== Glycerol 3-galactoside ==

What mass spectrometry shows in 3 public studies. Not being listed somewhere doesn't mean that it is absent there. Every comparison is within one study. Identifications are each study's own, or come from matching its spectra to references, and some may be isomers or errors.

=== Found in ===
• leaf (Nicotiana tabacum); 1 study
• grassland soil (microbial community); 1 study

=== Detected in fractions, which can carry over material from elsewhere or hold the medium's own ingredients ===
• leaf, apoplast (Hordeum vulgare); 1 study
• leaf, apoplast (Hordeum vulgare with Xanthomonas translucens); 1 study